**2-C-Methylerythritol 4-phosphate**

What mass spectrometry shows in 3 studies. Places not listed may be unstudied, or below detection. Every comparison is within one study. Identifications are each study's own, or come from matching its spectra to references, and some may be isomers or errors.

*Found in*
- cultured cells (Escherichia coli): 1 study
- cultured cells (Pseudomonas aeruginosa): 1 study
- glandular trichome (Solanum habrochaites): 1 study
- leaf (Solanum lycopersicum): 1 study
- glandular trichome (Solanum lycopersicum): 1 study

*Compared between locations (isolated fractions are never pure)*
- Solanum habrochaites | glandular trichomes vs leaves, S. habrochaites LA1777 | 4.9× higher (n=3)